## Serum metabolite changes in female mice fed 50 g/kg wheat germ extract (positive-mode LC-MS)

Adult female C57BL/6 mice ate a diet containing 50 g/kg spermidine-rich wheat germ extract or a control diet for 12 weeks. Their serum was then compared by untargeted reverse-phase LC-MS in positive ion mode. The extract delivers the polyamine spermidine together with other plant constituents.

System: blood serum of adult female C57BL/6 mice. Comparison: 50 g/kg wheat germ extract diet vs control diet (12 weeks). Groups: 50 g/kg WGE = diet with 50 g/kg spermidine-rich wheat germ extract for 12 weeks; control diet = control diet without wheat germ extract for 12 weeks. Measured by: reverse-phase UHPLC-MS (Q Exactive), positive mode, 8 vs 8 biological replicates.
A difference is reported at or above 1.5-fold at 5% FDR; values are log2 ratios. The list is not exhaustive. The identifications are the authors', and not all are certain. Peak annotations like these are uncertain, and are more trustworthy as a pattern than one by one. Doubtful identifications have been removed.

Of 71 compounds tested, 1 was higher and none lower in “50 g/kg WGE” than in “control diet”.

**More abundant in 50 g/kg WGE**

| Compound | Log2 ratio | Replicates agreeing |
| --- | --- | --- |
| Ergothioneine | +2.3 | 8/8 |

Ergothioneine is higher. Animals cannot synthesise this thiol-histidine compound, so the rise most likely reflects intake from the extract rather than a change in host metabolism.